**Metabolite changes in mouse bone marrow-derived macrophages after overnight IFN-γ priming**

Bone marrow from male C57BL/6 mice was differentiated into macrophages with L929-conditioned medium, which supplies M-CSF. The cells were then exposed overnight to interferon-γ, the T-cell and NK-cell cytokine that primes macrophages for a stronger inflammatory response, and compared with untreated cells. Polar metabolites were measured by HILIC LC-MS in positive ion mode.

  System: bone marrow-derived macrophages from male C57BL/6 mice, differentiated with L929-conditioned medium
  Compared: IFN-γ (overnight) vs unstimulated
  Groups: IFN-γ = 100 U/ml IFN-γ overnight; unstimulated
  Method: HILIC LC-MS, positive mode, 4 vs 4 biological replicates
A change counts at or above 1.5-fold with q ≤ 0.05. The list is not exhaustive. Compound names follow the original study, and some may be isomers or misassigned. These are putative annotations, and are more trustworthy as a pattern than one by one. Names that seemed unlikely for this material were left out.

Of 64 compounds tested, 8 were higher and 4 lower in “IFN-γ” than in “unstimulated”.

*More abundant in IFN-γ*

| compound | factor | consistent replicates | q |
| --- | --- | --- | --- |
| Guanidoacetic acid | 3.3× | 4/4 | 3e-07 |
| CAR 3:0 | 2.4× | 4/4 | 3e-06 |
| Hypotaurine | 2.4× | 4/4 | 3e-05 |
| Carnitine | 2.1× | 4/4 | 0.0002 |
| S-Adenosylmethionine | 2× | 4/4 | 0.006 |
| NAD+ | 2× | 4/4 | 0.0001 |
| Phosphoethanolamine | 1.5× | 4/4 | 0.004 |
| Phosphocreatine | 1.5× | 4/4 | 0.006 |

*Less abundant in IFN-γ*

| compound | factor | consistent replicates | q |
| --- | --- | --- | --- |
| Deoxyadenosine | 10× | 4/4 | 1e-07 |
| Hypoxanthine | 6.6× | 4/4 | 3e-07 |
| Deoxycytidine | 3.6× | 4/4 | 2e-06 |
| Cystine | 1.5× | 4/4 | 0.004 |

Guanidinoacetate, the creatine precursor, rises most, and phosphocreatine also increases. Carnitine and propionylcarnitine (CAR 3:0) go up as well. The nucleosides deoxyadenosine and deoxycytidine and the purine base hypoxanthine fall, deoxyadenosine by about tenfold.